== PE 16:1_18:3 ==

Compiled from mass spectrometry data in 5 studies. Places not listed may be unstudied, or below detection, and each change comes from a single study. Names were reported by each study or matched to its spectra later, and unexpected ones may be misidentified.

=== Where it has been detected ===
- embryo (Anopheles gambiae) [1 study]
- root (Arabidopsis thaliana) [1 study]
- cultured cells (Candida albicans) [1 study]
- whole adult (Drosophila melanogaster) [1 study]

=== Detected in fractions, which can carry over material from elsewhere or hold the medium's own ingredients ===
- flight muscle, mitochondria (Drosophila melanogaster) [1 study]